**Metabolites in fresh, unwithered tea shoots of Camellia sinensis 'Fuding Dabaicha'**

Shoots of the tea plant (one bud with three leaves) from the clonal cultivar Fuding Dabaicha were sampled at the start of white tea processing, before any withering. The leaf powder was extracted with boiling water, much as tea is brewed, and profiled by untargeted liquid chromatography–mass spectrometry in positive ion mode. Tea leaves are rich in the amino acid theanine, flavan-3-ols (catechins), flavonol glycosides and purine alkaloids.

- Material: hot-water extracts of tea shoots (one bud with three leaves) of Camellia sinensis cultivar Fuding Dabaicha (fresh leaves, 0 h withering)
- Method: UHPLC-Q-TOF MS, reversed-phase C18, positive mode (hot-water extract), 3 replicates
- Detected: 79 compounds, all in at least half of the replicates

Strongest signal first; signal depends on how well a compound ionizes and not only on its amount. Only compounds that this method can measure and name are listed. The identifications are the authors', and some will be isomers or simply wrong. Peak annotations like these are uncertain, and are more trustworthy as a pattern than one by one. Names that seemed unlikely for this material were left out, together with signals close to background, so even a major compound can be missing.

1. Theanine (tentative)
2. Theanine glucoside
3. Epigallocatechin (tentative)
4. Epigallocatechin gallate (tentative)
5. Epicatechin (tentative)
6. Epicatechin gallate (tentative)
7. Theogallin (tentative)
8. Kaempferol 3-glucosylrutinoside
9. Quercetin 3-(glucosylrutinoside)
10. Procyanidin B1 (tentative)
11. Gallocatechin (tentative)
12. Glutamic acid (tentative) [detected in 2 of 3]
13. Gallocatechin gallate (tentative)
14. Quinic acid (tentative)
15. Catechin (tentative)
16. Tryptophan (tentative)
17. 5'-Methylthioadenosine
18. Adenosine (tentative)
19. Procyanidin B2 (tentative)
20. Astragalin (tentative)
21. Phenylalanine (tentative)
22. Myricetin 3-glucoside
23. 4-Coumaroylquinic acid
24. Aspartic acid (tentative)
25. Myricetin 3-galactoside (tentative)
26. Kaempferol 3-galactosylrutinoside
27. 3-O-p-Coumaroylquinic acid
28. GABA (tentative)
29. Isoleucine (tentative)
30. Isoquercitrin (tentative)
31. Quercetin 3-galactosylrutinoside
32. Rutin (tentative)
33. Hyperoside (tentative)
34. Arginine (tentative)
35. Trifolin (tentative)
36. Leucine (tentative)
37. Galloyl glucose
38. Kaempferol 3-O-rutinoside (tentative)
39. 1-Methylxanthine
40. Theasinensin C
41. Glycerophosphocholine
42. Proline (tentative)
43. Tyrosine (tentative)
44. Chlorogenic acid (tentative)
45. Threonine (tentative)
46. Apigenin 6-C-arabinoside-8-C-glucoside (tentative)
47. Epiafzelechin 3-gallate
48. Procyanidin B3
49. AMP
50. Valine (tentative)
51. Vicenin 2 (tentative)
52. Quercetin triglucoside
53. Theasinensin F
54. Guanosine (tentative)
55. Epigallocatechin 3-methylgallate
56. Epiafzelechin (tentative)
57. Isovitexin (tentative)
58. Vitexin (tentative)
59. Procyanidin B5
60. ADP
61. Epigallocatechin digallate
62. Lysine (tentative)
63. Benzyl beta-primeveroside
64. Quercetin 3-O-glucuronide
65. Epigallocatechin 3-p-coumaroate
66. Epicatechin 3-glucoside
67. Cryptochlorogenic acid
68. 1-Caffeoylquinic acid
69. Isoorientin (tentative)
70. 3,5-Dicaffeoylquinic acid
71. Kaempferol 3-(6''-galloylglucoside)
72. Histidine (tentative)
73. Caffeoylshikimic acid
74. Epicatechin 3-O-(3-O-methylgallate)
75. N-(1-Deoxy-1-fructosyl)leucine
76. Procyanidin C1 [detected in 2 of 3]
77. Kaempferol 3-O-arabinoside (tentative)
78. Theaflavin (tentative)
79. Theaflavin 3,3'-digallate (tentative) [detected in 2 of 3]

Theanine and theanine glucoside head the list, followed by the main flavan-3-ols: epigallocatechin, epigallocatechin gallate, epicatechin and epicatechin gallate. Kaempferol and quercetin glycosides, especially the glucosylrutinosides, and the galloylquinic acid theogallin are also prominent. The replicates are repeat samples from a single batch of leaves.